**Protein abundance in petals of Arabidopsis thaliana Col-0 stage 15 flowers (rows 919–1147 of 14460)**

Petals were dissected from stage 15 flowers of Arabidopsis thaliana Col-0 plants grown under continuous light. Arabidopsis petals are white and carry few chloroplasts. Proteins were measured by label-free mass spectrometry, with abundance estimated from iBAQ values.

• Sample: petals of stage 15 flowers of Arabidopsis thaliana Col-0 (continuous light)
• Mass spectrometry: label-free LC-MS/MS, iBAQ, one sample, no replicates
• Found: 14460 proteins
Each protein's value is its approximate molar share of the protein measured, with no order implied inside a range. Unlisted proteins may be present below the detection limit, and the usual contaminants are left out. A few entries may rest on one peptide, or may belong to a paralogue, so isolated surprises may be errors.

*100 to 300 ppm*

| Gene name | Protein id | Protein name |
| --- | --- | --- |
| AAO | Q8LPL3 | L-ascorbate oxidase |
| ACA8 | Q9LF79 | Calcium-transporting ATPase 8, plasma membrane-type |
| ACC1 | Q38970 | Acetyl-CoA carboxylase 1 |
| ACS | B9DGD6 | Acetyl-coenzyme A synthetase, chloroplastic/glyoxysomal |
| AGAL3 | Q8VXZ7 | Alpha-galactosidase 3 |
| AHA3 | P20431 | ATPase 3, plasma membrane-type |
| AKR2A | Q9SAR5 | Ankyrin repeat domain-containing protein 2A |
| ALDH10A9 | Q9STS1 | Aminoaldehyde dehydrogenase ALDH10A9, peroxisomal |
| ALDH3H1 | Q70DU8 | Aldehyde dehydrogenase family 3 member H1 |
| ALDH5F1 | Q9SAK4 | Succinate-semialdehyde dehydrogenase, mitochondrial |
| APPB1 | AT4G24640 |  |
| APS4 | Q9S7D8 | ATP sulfurylase 4, chloroplastic |
| ARA1 | O23461 | L-arabinokinase |
| ARAC5 | Q38937 | Rac-like GTP-binding protein ARAC5 |
| ARD3 | Q8W108 | Acireductone dioxygenase 3 |
| ARP4 | Q84M92 | Actin-related protein 4 |
| At1g03680 | O48737 | Thioredoxin M1, chloroplastic |
| At1g07750 | AT1G07750 | AT1G07750 protein |
| At1g09620 | F4I116 | Leucine--tRNA ligase, cytoplasmic |
| At1g10590 | AT1G10590 | At1g10590/F20B24_1 |
| At1g14810 | AT1G14810 | Semialdehyde dehydrogenase family protein |
| AT1G17100 | AT1G17100 |  |
| At1g20050 | O48962 | Probable 3-beta-hydroxysteroid-Delta(8),Delta(7)-isomerase |
| At1g26690 | Q9LQY3 | Transmembrane emp24 domain-containing protein p24delta9 |
| AT1G29250 | AT1G29250 |  |
| At1g29880 | O23627 | Glycine--tRNA ligase, mitochondrial 1 |
| At1g30630 | Q9SA78 | Coatomer subunit epsilon-1 |
| At1g32220 | Q9FVR6 | Uncharacterized protein At1g32220, chloroplastic |
| At1g41830 | AT1G41830 | AT1G41830 protein |
| At1g42960 | AT1G42960 | Inner membrane localized protein |
| At1g52680 | AT1G52680 | F6D8.10 |
| At1g60420 | O80763 | Probable nucleoredoxin 1 |
| At1g70730 | Q9SGC1 | Probable phosphoglucomutase, cytoplasmic 2 |
| At1g73230 | Q9CAT7 | Nascent polypeptide-associated complex subunit beta |
| AT1G74910 | AT1G74910 |  |
| At1g75680 | Q8LCP6 | Endoglucanase 10 |
| At1g77710 | Q9CA23 | Ubiquitin-fold modifier 1 |
| At1g78830 | Q9ZVA2 | EP1-like glycoprotein 2 |
| At2g04520 | AT2G04520 | Eukaryotic translation initiation factor 4C |
| At2g19940 | Q93Z70 | Probable N-acetyl-gamma-glutamyl-phosphate reductase, chloroplastic |
| At2g22230 | AT2G22230 | 3-hydroxyacyl-[acyl-carrier-protein] dehydratase |
| At2g32240 | AT2G32240 | At2g32240/F22D22.1 |
| At2g33210 | Q8L7B5 | Chaperonin CPN60-like 1, mitochondrial |
| At2g35010 | O64764 | Thioredoxin O1, mitochondrial |
| At2g40660 | AT2G40660 | Nucleic acid-binding, OB-fold-like protein |
| At2g45640 | O64644 | Histone deacetylase complex subunit SAP18 |
| At3g01520 | Q8LGG8 | Universal stress protein A-like protein |
| At3g07680 | Q9S7M9 | Transmembrane emp24 domain-containing protein p24beta2 |
| At3g10570 | AT3G10570 | Putative cytochrome p450 |
| At3g11710 | Q9ZPI1 | Lysine--tRNA ligase, cytoplasmic |
| At3g12800 | Q9LTV6 | Peroxisomal 2,4-dienoyl-CoA reductase [(3E)-enoyl-CoA-producing] |
| At3g16850 | AT3G16850 | Pectin lyase-like superfamily protein |
| At3g20670 | Q9LHQ5 | Probable histone H2A.2 |
| At3g28810 | AT3G28810 | DUF1216 domain-containing protein |
| At3g44330 | AT3G44330 | Nicalin |
| At3g55800 | P46283 | Sedoheptulose-1,7-bisphosphatase, chloroplastic |
| At3g57890 | AT3G57890 | TBCC domain-containing protein 1 |
| At3g62120 | Q9M1R2 | Proline--tRNA ligase, cytoplasmic |
| At3g62360 | AT3G62360 | Uncharacterized protein At3g62360 |
| At3g62790 | Q9LZI6 | NADH dehydrogenase [ubiquinone] iron-sulfur protein 5-B |
| At3g63540 | P82658 | Thylakoid lumenal 19 kDa protein, chloroplastic |
| At4g09670 | Q9SZ83 | Uncharacterized oxidoreductase At4g09670 |
| At4g10260 | O82616 | Probable fructokinase-5 |
| At4g10480 | Q9SZY1 | Nascent polypeptide-associated complex subunit alpha-like protein 4 |
| At4g17830 | Q9C5C4 | Acetylornithine deacetylase |
| At4g18596 | Q6NMJ2 | Pollen-specific protein-like At4g18596 |
| At4g18970 | Q93YW8 | GDSL esterase/lipase At4g18970 |
| At4g23895 | AT4G23895 | AT4G23895 protein |
| At4g24780 | Q9C5M8 | Probable pectate lyase 18 |
| At4g38220 | AT4G38220 | N-acyl-aliphatic-L-amino acid amidohydrolase |
| At5g01650 | AT5G01650 | Tautomerase/MIF superfamily protein |
| At5g04830 | AT5G04830 | (thale cress) hypothetical protein |
| At5g06060 | Q9LHT0 | Tropinone reductase homolog At5g06060 |
| At5g16450 | Q9FFE0 | Putative 4-hydroxy-4-methyl-2-oxoglutarate aldolase 2 |
| At5g16590 | Q9FMD7 | Probable inactive receptor kinase At5g16590 |
| At5g19580 | AT5G19580 | Uncharacterized protein |
| At5g43830 | AT5G43830 | DUF3700 domain-containing protein |
| At5g58330 | Q8H1E2 | Malate dehydrogenase [NADP], chloroplastic |
| ATPC1 | Q01908 | ATP synthase gamma chain 1, chloroplastic |
| BCA5 | Q94CE3 | Beta carbonic anhydrase 5, chloroplastic |
| BCE2 | Q9M7Z1 | Lipoamide acyltransferase component of branched-chain alpha-keto acid dehydrogenase complex, mitochondrial |
| BGLU23 | Q9SR37 | Beta-glucosidase 23 |
| BGLU44 | Q9LV33 | Beta-glucosidase 44 |
| BOU | Q93XM7 | Mitochondrial carnitine/acylcarnitine carrier-like protein |
| CAS | Q9FN48 | Calcium sensing receptor, chloroplastic |
| CBC2 | Q9FGB1 | Serine/threonine-protein kinase 52 |
| CCaP1 | Q9SXE9 | Cytosolic calcium-binding protein 1 |
| CCD1 | O65572 | Carotenoid 9,10(9',10')-cleavage dioxygenase 1 |
| CCT5 | O04450 | T-complex protein 1 subunit epsilon |
| CDI | Q9XIP8 | Protein CDI |
| CEQORH | Q9SV68 | Chloroplast envelope quinone oxidoreductase homolog |
| CFBP1 | P25851 | Fructose-1,6-bisphosphatase 1, chloroplastic |
| COX5B-1 | Q9LW15 | Cytochrome c oxidase subunit 5b-1, mitochondrial |
| CSP4 | Q38896 | Cold shock domain-containing protein 4 |
| CXE8 | O64640 | Probable carboxylesterase 8 |
| CYCLASE1 | Q93V74 | Cyclase-like protein 1 |
| CYFBP | Q9MA79 | Fructose-1,6-bisphosphatase, cytosolic |
| CYN | O22683 | Cyanate hydratase |
| CYP18-2 | Q9SIH1 | Peptidyl-prolyl cis-trans isomerase CYP18-2 |
| CYP76C1 | O64636 | Cytochrome P450 76C1 |
| DEK3 | Q9SUA1 | DEK domain-containing chromatin-associated protein 3 |
| DHS2 | Q00218 | Phospho-2-dehydro-3-deoxyheptonate aldolase 2, chloroplastic |
| DJ1D | Q9M8R4 | Protein DJ-1 homolog D |
| DSK2B | Q9SII8 | Ubiquitin domain-containing protein DSK2b |
| EIF4A3 | Q94A52 | Eukaryotic initiation factor 4A-III homolog |
| ENO1 | Q9C9C4 | Enolase 1, chloroplastic |
| ENODL13 | Q8LC95 | Early nodulin-like protein 13 |
| ERD7 | O48832 | Protein EARLY-RESPONSIVE TO DEHYDRATION 7, chloroplastic |
| EXPA4 | O48818 | Expansin-A4 |
| EXPA5 | Q38864 | Expansin-A5 |
| FKBP15-2 | Q38936 | Peptidyl-prolyl cis-trans isomerase FKBP15-2 |
| FYPP3 | Q9LHE7 | Phytochrome-associated serine/threonine-protein phosphatase 3 |
| G6PD6 | Q9FJI5 | Glucose-6-phosphate 1-dehydrogenase 6, cytoplasmic |
| GAPA2 | Q9LPW0 | Glyceraldehyde-3-phosphate dehydrogenase GAPA2, chloroplastic |
| GLP4 | P94014 | Germin-like protein subfamily 2 member 1 |
| GPAT4 | Q9LMM0 | Glycerol-3-phosphate 2-O-acyltransferase 4 |
| GPX2 | O04922 | Probable glutathione peroxidase 2 |
| HAT | Q9M2N5 | Zinc finger BED domain-containing protein DAYSLEEPER |
| HMGS | P54873 | Hydroxymethylglutaryl-CoA synthase |
| HPR2 | Q9CA90 | Glyoxylate/hydroxypyruvate reductase A HPR2 |
| HSP70-17 | F4JMJ1 | Heat shock 70 kDa protein 17 |
| IBI1 | Q9M084 | Aspartate--tRNA ligase 2, cytoplasmic |
| IMPA1 | Q96321 | Importin subunit alpha-1 |
| JAL16 | O80735 | Jacalin-related lectin 16 |
| KDSA1 | Q9AV97 | 2-dehydro-3-deoxyphosphooctonate aldolase 1 |
| LACS2 | Q9XIA9 | Long chain acyl-CoA synthetase 2 |
| LACS6 | Q8LPS1 | Long chain acyl-CoA synthetase 6, peroxisomal |
| LHB1B2 | AT2G34420 |  |
| LKHA4 | Q9FY49 | Leucine aminopeptidase |
| LRX5 | Q9SN46 | Leucine-rich repeat extensin-like protein 5 |
| LTP4 | Q9LLR6 | Non-specific lipid-transfer protein 4 |
| LYSA2 | Q94A94 | Diaminopimelate decarboxylase 2, chloroplastic |
| MAP65-1 | Q9FLP0 | 65-kDa microtubule-associated protein 1 |
| MIRO1 | Q8RXF8 | Mitochondrial Rho GTPase 1 |
| ML3 | Q9FF98 | MD-2-related lipid-recognition protein 3 |
| MMT1 | Q9LTB2 | Methionine S-methyltransferase |
| MP3 | Q9SK39 | Probable steroid-binding protein 3 |
| MPA1 | Q8H0S9 | Puromycin-sensitive aminopeptidase |
| MS2 | Q9SRV5 | 5-methyltetrahydropteroyltriglutamate--homocysteine methyltransferase 2 |
| MSI1 | O22467 | Histone-binding protein MSI1 |
| MSI4 | O22607 | WD-40 repeat-containing protein MSI4 |
| NAD-ME1 | Q9SIU0 | NAD-dependent malic enzyme 1, mitochondrial |
| NAD-ME2 | Q8L7K9 | NAD-dependent malic enzyme 2, mitochondrial |
| NAP1;2 | Q9ZUP3 | Nucleosome assembly protein 1;2 |
| NCL | Q8L636 | Sodium/calcium exchanger NCL |
| NIFS1 | O49543 | Cysteine desulfurase, mitochondrial |
| PCK1 | Q9T074 | Phosphoenolpyruvate carboxykinase (ATP) 1 |
| PCK2 | B5X574 | Phosphoenolpyruvate carboxykinase (ATP) 2 |
| PDCB1 | Q9FNQ2 | PLASMODESMATA CALLOSE-BINDING PROTEIN 1 |
| PDIL2-3 | O48773 | Protein disulfide-isomerase 2-3 |
| PER32 | Q9LHB9 | Peroxidase 32 |
| petB | P56773 | Cytochrome b6 |
| petD | P56774 | Cytochrome b6-f complex subunit 4 |
| PGI1 | Q8H103 | Glucose-6-phosphate isomerase 1, chloroplastic |
| PGIC | P34795 | Glucose-6-phosphate isomerase, cytosolic |
| PIP2-2 | P43287 | Aquaporin PIP2-2 |
| PIP2-4 | Q9FF53 | Probable aquaporin PIP2-4 |
| PLDDELTA | Q9C5Y0 | Phospholipase D delta |
| PME44 | Q9SMY7 | Probable pectinesterase/pectinesterase inhibitor 44 |
| PMM | O80840 | Phosphomannomutase |
| PPA3 | O82793 | Soluble inorganic pyrophosphatase 3 |
| PPC1 | Q9MAH0 | Phosphoenolpyruvate carboxylase 1 |
| PPI1 | O23144 | Proton pump-interactor 1 |
| PRP19B | O22785 | Pre-mRNA-processing factor 19 homolog 2 |
| PRS4 | Q680A5 | Ribose-phosphate pyrophosphokinase 4 |
| PSAE1 | Q9S831 | Photosystem I reaction center subunit IV A, chloroplastic |
| psbE | P56779 | Cytochrome b559 subunit alpha |
| PSL5 | Q9FN05 | Probable glucan 1,3-alpha-glucosidase |
| PTP1 | O82656 | Protein-tyrosine-phosphatase PTP1 |
| PVA11 | Q8VZ95 | Vesicle-associated protein 1-1 |
| PYD3 | Q8H183 | Beta-ureidopropionase |
| PYRE-F | Q42586 | Uridine 5'-monophosphate synthase |
| QCR7-1 | Q9SUU5 | Cytochrome b-c1 complex subunit 7-1, mitochondrial |
| RACK1C | Q9LV28 | Small ribosomal subunit protein RACK1x |
| RAD23C | Q84L31 | Ubiquitin receptor RAD23c |
| RAD23D | Q84L30 | Ubiquitin receptor RAD23d |
| RANBP1A | Q9LMK7 | Ran-binding protein 1 homolog a |
| RFS6 | Q8RX87 | Probable galactinol--sucrose galactosyltransferase 6 |
| RLP51 | Q9SN38 | Receptor-like protein 51 |
| rpl14 | P56792 | Large ribosomal subunit protein uL14c |
| RPL18B | P42791 | Large ribosomal subunit protein eL18y |
| rpl2-A | P56791 | Large ribosomal subunit protein uL2cz/uL2cy |
| RPL27C | P51419 | Large ribosomal subunit protein eL27x |
| RPN5A | Q9FIB6 | 26S proteasome non-ATPase regulatory subunit 12 homolog A |
| RPN8A | O24412 | 26S proteasome non-ATPase regulatory subunit 7 homolog A |
| RPP2B | Q9SLF7 | Large ribosomal subunit protein P2y |
| RPS12C | Q9SKZ3 | Small ribosomal subunit protein eS12y |
| RPS16C | Q42340 | Small ribosomal subunit protein uS9x |
| RPS20B | Q9STY6 | Small ribosomal subunit protein uS10y |
| RPS25E | Q9T029 | Small ribosomal subunit protein eS25w |
| rps3 | P56798 | Small ribosomal subunit protein uS3c |
| RPS3A | Q9SIP7 | Small ribosomal subunit protein uS3z |
| RPS3AA | Q9CAV0 | Small ribosomal subunit protein eS1z |
| RPS7B | Q9M885 | Small ribosomal subunit protein eS7y |
| RSZ22 | O81126 | Serine/arginine-rich splicing factor RSZ22 |
| SCPL11 | Q2V465 | Serine carboxypeptidase-like 11 |
| SDP6 | Q9SS48 | Glycerol-3-phosphate dehydrogenase SDP6, mitochondrial |
| SEC13B | O64740 | Protein transport protein SEC13 homolog B |
| SEC23F | Q8VXX0 | Protein transport protein SEC23 F |
| SIR | Q9LZ66 | Assimilatory sulfite reductase (ferredoxin), chloroplastic |
| sks12 | AT1G55570 |  |
| SMT1 | Q9LM02 | Cycloartenol-C-24-methyltransferase |
| SOX | Q9S850 | Sulfite oxidase |
| SPS1 | Q94BT0 | Sucrose-phosphate synthase 1 |
| SR34 | O22315 | Serine/arginine-rich-splicing factor SR34 |
| TBL38 | AT1G29050 |  |
| THRRS | O04630 | Threonine--tRNA ligase, mitochondrial 1 |
| TIF3A1 | Q9LD55 | Eukaryotic translation initiation factor 3 subunit A |
| TIF3C1 | O49160 | Eukaryotic translation initiation factor 3 subunit C |
| TIF3E1 | Q9C5Z3 | Eukaryotic translation initiation factor 3 subunit E |
| TIF3K1 | Q9SZA3 | Eukaryotic translation initiation factor 3 subunit K |
| TPP2 | F4JVN6 | Tripeptidyl-peptidase 2 |
| TS1 | Q9S7B5 | Threonine synthase 1, chloroplastic |
| TSN2 | Q9FLT0 | Ribonuclease TUDOR 2 |
| UBP1C | Q9LJH8 | Oligouridylate-binding protein 1C |
| UBP6 | Q949Y0 | Ubiquitin carboxyl-terminal hydrolase 6 |
| UCRY | Q94K78 | Cytochrome b-c1 complex subunit 10, mitochondrial |
| UEV1D | Q9SVD7 | Ubiquitin-conjugating enzyme E2 variant 1D |
| UGT71B1 | Q9LSY9 | UDP-glycosyltransferase 71B1 |
| UGT78D1 | Q9S9P6 | Flavonol-3-O-rhamnosyltransferase |
| UXS2 | Q9LZI2 | UDP-glucuronic acid decarboxylase 2 |
| VAMP721 | Q9ZTW3 | Vesicle-associated membrane protein 721 |
| VDAC4 | Q9FKM2 | Mitochondrial outer membrane protein porin 4 |
| VEP1 | Q9STX2 | 3-oxo-Delta(4,5)-steroid 5-beta-reductase |
| VGDH2 | Q5MFV6 | Probable pectinesterase/pectinesterase inhibitor VGDH2 |
| VHA-d2 | Q9LHA4 | V-type proton ATPase subunit d2 |
| VTE3 | Q9LY74 | 2-methyl-6-phytyl-1,4-hydroquinone methyltransferase, chloroplastic |
| VTE4 | Q9ZSK1 | Tocopherol O-methyltransferase, chloroplastic |
| WPP2 | Q9C500 | WPP domain-containing protein 2 |